Metabolites in mature grains of Amaranthus hypochondriacus cultivar New Mexico

Mature grains of Amaranthus hypochondriacus cultivar New Mexico, one of the main grain amaranth species, were powdered under liquid nitrogen, lyophilized and profiled by untargeted liquid chromatography–tandem mass spectrometry. Each sample pooled grain from several plants. Identifications rely on a library of authenticated standards.

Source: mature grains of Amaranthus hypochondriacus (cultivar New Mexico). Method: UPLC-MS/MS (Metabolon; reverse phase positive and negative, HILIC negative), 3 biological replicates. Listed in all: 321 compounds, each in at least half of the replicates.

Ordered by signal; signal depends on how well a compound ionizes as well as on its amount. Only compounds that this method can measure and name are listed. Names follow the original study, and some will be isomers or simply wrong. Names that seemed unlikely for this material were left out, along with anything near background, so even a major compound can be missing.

Compound	Found in
Betaine	3/3
Choline	3/3
Sucrose	3/3
Trigonelline	3/3
PC 18:1_18:2 (tentative)	3/3
Glycerophosphocholine	3/3
PC 18:1_18:1	3/3
Malic acid	3/3
PC 16:0_18:1	3/3
Tryptophan	3/3
PC 18:2_18:2	3/3
Allantoin	3/3
Glutamic acid	3/3
PC 16:0_18:2	3/3
Raffinose	3/3
Dehydrophytosphingosine (tentative)	3/3
Isoleucine	3/3
Methionine	3/3
Oleic acid or Vaccenic acid	3/3
Aspartic acid	3/3
Arginine	3/3
Proline	3/3
Alanine	3/3
Citric acid	3/3
Adenosine	3/3
N6,N6,N6-Trimethyllysine	3/3
Succinic acid	3/3
PI 16:0_18:2	3/3
LPC 18:1	3/3
Phenylalanine	3/3
Valine	3/3
gamma-Tocopherol or beta-Tocopherol	3/3
PI 16:0_18:1 (tentative)	3/3
Glutamine	3/3
Stachyose	3/3
Leucine	3/3
PE 18:1_18:2 (tentative)	3/3
Linoleic acid	3/3
DG 18:2_18:2 (tentative)	3/3
Lysine	3/3
PE 16:0_18:1	3/3
PE 16:0_18:2	3/3
Pipecolic acid	3/3
PE 18:2_18:2 (tentative)	3/3
LPC 18:2	3/3
Asparagine	3/3
PE 18:1_18:1	3/3
4-Guanidinobutanoic acid	3/3
Ribonic acid	3/3
DG 18:1_18:2	3/3
Tyrosine	3/3
Threonic acid	3/3
myo-Inositol	3/3
LPC 16:0	3/3
Nicotinic acid riboside	3/3
Pantothenic acid	3/3
Galactinol	3/3
Uridine	3/3
Arabonic acid or Xylonic acid	3/3
Gluconic acid	3/3
Galactonic acid	3/3
Glucose	3/3
Malonic acid	3/3
PI 18:1_18:2 (tentative)	3/3
PC 18:0_18:1	3/3
Adenine	3/3
Glycerophosphoinositol (tentative)	3/3
PG 16:0_18:1	3/3
Threonine	3/3
Glutathione	3/3
MG 18:1	3/3
MGDG 18:2_18:2 (tentative)	3/3
PG 16:0_18:2	3/3
Phosphate	3/3
Mannonic acid (tentative)	3/3
MG 16:0	3/3
Methyl phosphate	3/3
2-Pyrrolidinone	3/3
LPC 18:2 (tentative)	3/3
Nicotinic acid	3/3
Serine	3/3
DG 16:0_18:2 (tentative)	3/3
alpha-Tocopherol	3/3
Pyridoxal	3/3
Phosphocholine	3/3
PI 18:1_18:1	3/3
Mannitol or Sorbitol	3/3
Sphingadienine	3/3
DGDG 18:2_18:2 (tentative)	3/3
PI 18:2_18:2 (tentative)	3/3
Digalactosylglycerol (tentative)	3/3
Erythronic acid (tentative)	3/3
Pentonic acid (tentative)	3/3
Phytosphingosine	3/3
LPE 18:2 (tentative)	3/3
MG 18:2	3/3
Glycine	3/3
4-Pyridoxic acid	3/3
LPE 18:1	3/3
Glycerophosphoglycerol	3/3
Methionine sulfoxide	3/3
Aconitic acid	3/3
2-Hydroxybehenic acid	3/3
PC 16:0_16:1 (tentative)	3/3
gamma-Glu-Cys	3/3
Pyroglutamic acid	3/3
13-HODE or 9-HODE	3/3
Stachydrine	3/3
Lyxonic acid	3/3
Oleoyl ethanolamide	3/3
PG 18:1_18:2 (tentative)	3/3
Glyceric acid	3/3
Kynurenic acid	3/3
Sulfate (tentative)	3/3
N-Acetylglucosamine or N-Acetylgalactosamine	3/3
Glutamic acid 5-methyl ester	3/3
PC 16:0_16:0	3/3
Pyridoxamine	3/3
Cytidine	3/3
3-Hydroxy-3-methylglutaric acid	3/3
2-Hydroxypalmitic acid	3/3
2-Isopropylmalic acid	3/3
beta-Alanine	3/3
Fumaric acid	3/3
DG 18:1_18:1 (tentative)	3/3
PI 18:0_18:1 (tentative)	3/3
Glycerophosphoethanolamine	3/3
PA 18:2_18:2 (tentative)	3/3
delta-Tocopherol	3/3
PC 18:2_18:3 (tentative)	3/3
Guanosine	3/3
Oxalic acid	3/3
LPE 16:0	3/3
N,N-Dimethyl-5-aminovaleric acid	3/3
Methyl glucopyranoside	3/3
Methylsuccinic acid	3/3
PS 16:0_18:2	3/3
Arabitol or Xylitol	3/3
Tryptamine	3/3
MGDG 18:2_18:3 (tentative)	3/3
Cytosine	3/3
N6,N6-Dimethyllysine	3/3
2,6-Dihydroxybenzoic acid	3/3
FA 18:3	3/3
2-Oxoglutaric acid	3/3
LPI 16:0	3/3
DGDG 16:0_18:2 (tentative)	3/3
LPI 18:1	3/3
Histidine	3/3
PC 18:1_20:1 (tentative)	3/3
Fructose	3/3
LPI 18:2 (tentative)	3/3
Carotene diol	3/3
Octadecenedioic acid	3/3
N5-Acetylornithine	3/3
Guanine	3/3
DGDG 18:2_18:3 (tentative)	3/3
Xanthosine	3/3
DG 18:2_18:3 (tentative)	3/3
PG 18:1_18:1	3/3
N-Methylproline	3/3
Saccharopine	3/3
DG 16:0_18:1 (tentative)	3/3
1-Methyladenosine	3/3
PA 16:0_18:2 (tentative)	3/3
MGDG 16:0_18:2 (tentative)	3/3
Glycerol	3/3
Xanthine	3/3
Allantoic acid	3/3
Linoleoyl ethanolamide	3/3
Thioproline	2/3
Maltitol or Lactitol or Cellobiitol or Palatinitol	3/3
12,13-DiHOME	3/3
LPC 18:0	3/3
LPC 18:1 (tentative)	3/3
Dopamine	3/3
PE 18:0_18:1	3/3
N-Acetylproline	3/3
Cysteine	3/3
N-Monomethylarginine	3/3
Quinic acid	3/3
AMP	3/3
Sphinganine	3/3
3-Hydroxyhexadecanoic acid	3/3
Maleic acid	3/3
Trehalose	3/3
LPE 18:1 (tentative)	3/3
Imidazoleacetic acid	3/3
Dimethylglycine	3/3
N,N-Dimethylalanine	2/3
Nicotianamine	3/3
Indole-3-carboxaldehyde	3/3
Cer 18:0;O2/16:0	3/3
N-Acetylserine	3/3
4-Methyl-5-thiazoleethanol	3/3
Cer 18:0;O3/16:0	3/3
Glutathione disulfide	3/3
MGDG 18:3_18:3 (tentative)	3/3
LPG 18:1 (tentative)	3/3
Ornithine	3/3
3-Hydroxymyristic acid	3/3
Hypotaurine	3/3
Citrulline	3/3
Dimethylethanolamine	3/3
DGDG 18:3_18:3	3/3
Hexadecanedioic acid	3/3
LPI 18:1 (tentative)	3/3
Palmitoylethanolamide	3/3
Glutaric acid	3/3
LPG 16:0 (tentative)	3/3
3-Methylglutaconic acid	3/3
PE 18:2_18:3 (tentative)	3/3
2-Hydroxyadipic acid	3/3
PE 16:0_16:1 (tentative)	3/3
Kynurenine	3/3
PC 16:0_18:2;O (tentative)	3/3
DG 16:0_18:3 (tentative)	3/3
2-Hydroxyeicosanoic acid (tentative)	3/3
Glucuronic acid	3/3
2-Methylcitric acid or Homocitric acid	3/3
N-Acetylarginine	3/3
9,10-DiHOME	3/3
5'-Methylthioadenosine	3/3
S-Adenosylhomocysteine	3/3
DG 18:0_18:2 (tentative)	3/3
PC 16:1_18:3 (tentative)	3/3
2,3-Dihydroxy-2-methylbutanoic acid	3/3
Thymidine	3/3
Azelaic acid	3/3
3-Aminoisobutyric acid	2/3
Ethylmalonic acid	2/3
FA 20:2	3/3
Glycerol 3-phosphate	3/3
Heme	3/3
Cysteine-glutathione disulfide	3/3
2-Hydroxyglutaric acid	3/3
FA 22:1	3/3
Inositol 1-phosphate	3/3
Deoxyadenosine	3/3
Cys-Gly	3/3
N-Acetylalanine	2/3
Dihydrouridine	3/3
Pyroglutamylvaline	3/3
N6-Methyladenosine	3/3
1-Methyladenine	2/3
LPG 18:2 (tentative)	3/3
N-Acetylglutamic acid	3/3
N2,N2-Dimethylguanosine	3/3
Lys-Ala	3/3
S-Methylglutathione	3/3
Methylmalonic acid	2/3
Imidazolelactic acid	3/3
FA 14:2 (tentative)	3/3
Benzoic acid	3/3
Urea	3/3
Pyroglutamylalanine (tentative)	3/3
3-Hydroxyadipic acid	2/3
4-Hydroxycinnamic acid	3/3
Pseudouridine	3/3
4-Amino-5-hydroxymethyl-2-methylpyrimidine	3/3
Fructoselysine	3/3
Pi-Methylimidazoleacetic acid	3/3
Orotic acid	2/3
S-Methylmethionine	3/3
Anthranilic acid	3/3
LPC 16:0 (tentative)	3/3
7-Methylguanine	2/3
LPS 18:2 (tentative)	3/3
PC 16:0_18:0	3/3
Docosanedioic acid	3/3
LPA 18:1	3/3
LPI 18:0	3/3
Guanidoacetic acid	3/3
5-Methyluridine	3/3
Octadecadienedioic acid (tentative)	3/3
4-Hydroxybenzoic acid	3/3
Cysteinesulfinic acid	2/3
Verbascose	2/3
Methyl indole-3-acetate	3/3
Gly-Val	3/3
LPC 16:1 (tentative)	3/3
N6-Acetyllysine	3/3
N6-Carbamoylthreonyladenosine	3/3
5-Methylthioribose (tentative)	3/3
Inosine	3/3
LPC 18:3 (tentative)	2/3
LPC 14:0	3/3
Tyramine	2/3
LPC 20:1 (tentative)	2/3
Thiamine	3/3
N6-Methyllysine	3/3
gamma-Glu-Ala	3/3
N-Acetylglutamine	2/3
Gly-Leu	3/3
Ferulic acid	3/3
Indole-3-carboxylic acid	3/3
2'-O-Methyluridine	3/3
DGMG 18:2 (tentative)	2/3
4-Hydroxyphenyllactic acid	3/3
Nicotinamide riboside	3/3
Abscisic acid	3/3
Agmatine	2/3
Leu-Gly	2/3
3-(3-Amino-3-carboxypropyl)uridine (tentative)	3/3
3-Indoleglyoxylic acid	3/3
gamma-Glu-Ile (tentative)	3/3
MGMG 18:2 (tentative)	2/3
N-Acetylputrescine	3/3
Deoxyuridine	3/3
N-Acetylmethionine	3/3
Serotonin	3/3
Ophthalmic acid	2/3
3-Amino-2-piperidone	2/3
Galactosylglycerol	3/3
FA 12:1;DC (tentative)	2/3
Deoxycytidine	2/3
Uric acid	3/3
gamma-Glu-His	2/3
Ile-Gly	2/3
Methionine sulfone	2/3
Spermidine	2/3

Betaine, choline, sucrose and trigonelline give the strongest signals. Among lipids, phosphatidylcholines with 18:1 and 18:2 chains dominate, and raffinose, stachyose and tocopherols are also prominent. Because response differs between compounds, the order reflects signal strength rather than exact amounts.